Annotated secondary metabolites in crown root peel of kava (Piper methysticum)

The outer peel of the crown root, the thick root mass just below the stem, was taken from dried, mature kava plants of the noble cultivar Loa Leka grown in Fiji. The powdered tissue was extracted in ethanol and profiled by reverse-phase liquid chromatography–mass spectrometry in negative ion mode. Kava's sedative effects are attributed to kavalactones, a family of arylpyrones, while flavokawains are chalcones from the same plant. Compounds were named by accurate mass against databases.

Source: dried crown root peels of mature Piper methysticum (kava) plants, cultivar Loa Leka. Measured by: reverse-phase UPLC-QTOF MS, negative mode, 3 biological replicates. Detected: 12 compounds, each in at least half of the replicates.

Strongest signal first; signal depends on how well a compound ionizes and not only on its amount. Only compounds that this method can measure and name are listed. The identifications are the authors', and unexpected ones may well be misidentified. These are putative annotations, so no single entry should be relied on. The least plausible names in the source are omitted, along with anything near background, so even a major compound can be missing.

  Bornyl ferulate
  Flavokawain B
  Flavokawain A
  Bornyl caffeate
  11-Hydroxy-12-methoxydihydrokawain
  3,4-Methylenedioxycinnamic acid
  Methysticin
  Dihydromethysticin
  Bornyl p-coumarate
  Phenylacetic acid
  Dihydrokavain
  Cinnamic acid

Bornyl ferulate and bornyl caffeate, terpene esters of hydroxycinnamic acids, rank alongside flavokawains A and B at the top of this peel extract. Signal strength in negative electrospray depends heavily on how well each compound ionizes, so kavalactones such as methysticin and dihydrokavain may give weak signals here even when plentiful.